# Leaf metabolite changes in Arabidopsis thaliana Col-0 72 h after Pseudomonas syringae DC3000 infiltration

Lower leaves of 5-week-old wild-type Arabidopsis thaliana Col-0 plants were infiltrated with the virulent bacterial pathogen Pseudomonas syringae pv. tomato DC3000 or with 10 mM MgCl2 buffer and harvested after 72 h, when the infection is well established. Extracts were profiled by reverse-phase liquid chromatography–mass spectrometry in negative ion mode.

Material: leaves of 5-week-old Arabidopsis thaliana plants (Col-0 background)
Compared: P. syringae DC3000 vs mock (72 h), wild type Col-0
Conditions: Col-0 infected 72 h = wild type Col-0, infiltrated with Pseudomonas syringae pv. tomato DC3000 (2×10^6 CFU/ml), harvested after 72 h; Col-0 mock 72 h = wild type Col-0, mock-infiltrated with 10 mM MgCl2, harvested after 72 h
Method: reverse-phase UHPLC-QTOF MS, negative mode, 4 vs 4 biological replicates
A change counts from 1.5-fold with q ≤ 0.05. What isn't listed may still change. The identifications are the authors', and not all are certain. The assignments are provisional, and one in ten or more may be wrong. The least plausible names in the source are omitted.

Of 33 compounds tested, 13 were higher and 4 lower in “Col-0 infected 72 h” than in “Col-0 mock 72 h”.

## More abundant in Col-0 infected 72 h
name,fold_change,same_direction_in
"(3,4,5,6-Tetrahydroxyoxan-2-yl)methyl 4-hydroxybenzoate",14-fold,4/4
Jasmonic acid,6.5-fold,4/4
"2,4-Dihydroxybenzoic acid",6.4-fold,4/4
7-epi-12-Hydroxyjasmonic acid glucoside,4.7-fold,4/4
3-Hydroxyisovaleric acid,3.4-fold,4/4
Inosine,3-fold,4/4
2-Hydroxypalmitic acid,2.6-fold,4/4
Glutaric acid,2.4-fold,4/4
Threonic acid,2.1-fold,4/4
Malic acid,1.6-fold,4/4
Salicylic acid,1.6-fold,4/4
Ketoleucine,1.6-fold,4/4
Gluconic acid,1.6-fold,4/4

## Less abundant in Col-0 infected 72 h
compound,fold_change,same_direction_in
Glyceric acid,2.5-fold,4/4
Neoglucobrassicin,2.3-fold,4/4
Aspartic acid,1.7-fold,4/4
Glutathione disulfide,1.5-fold,4/4

Jasmonic acid and its 12-hydroxylated glucoside rise, as do the benzenoids 2,4-dihydroxybenzoic acid and a hexose ester of 4-hydroxybenzoic acid, while the indole glucosinolate neoglucobrassicin falls. Infected leaves contain multiplying bacteria, which may contribute to changes in common small acids.